**Blood plasma small molecules in elderly versus young adult humans, HILIC LC-MS negative mode**

Plasma from healthy elderly donors (around 81 years old) was compared with plasma from young adults (around 29 years old). Blood was drawn into heparin tubes and plasma was separated by a gentle spin. It was quenched in cold methanol and profiled by hydrophilic-interaction LC-MS in negative ion mode. 1,5-Anhydroglucitol is a dietary polyol that the kidney normally reabsorbs; its blood level falls when blood glucose runs high, so it is used as a marker of recent glycemic control.

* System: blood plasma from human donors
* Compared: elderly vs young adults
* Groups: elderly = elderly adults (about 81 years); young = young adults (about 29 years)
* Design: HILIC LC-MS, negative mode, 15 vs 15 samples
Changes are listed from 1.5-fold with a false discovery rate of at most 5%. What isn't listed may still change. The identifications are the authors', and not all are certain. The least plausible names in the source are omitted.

Of 46 compounds compared, none was higher and 3 lower in “elderly” than in “young”.

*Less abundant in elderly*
{"Metabolite": "UTP", "Fold": "2.4-fold", "Same direction in": "15/15"}
{"Metabolite": "UDP-N-acetylglucosamine", "Fold": "2.2-fold", "Same direction in": "14/15"}
{"Metabolite": "1,5-Anhydroglucitol", "Fold": "1.7-fold", "Same direction in": "14/15"}

The three compounds that pass the test are all lower in the elderly. Lower 1,5-anhydroglucitol fits poorer glucose control with age. UTP and UDP-N-acetylglucosamine are nucleotides found mainly inside cells, so their plasma levels may partly reflect carryover from blood cells during the low-speed separation.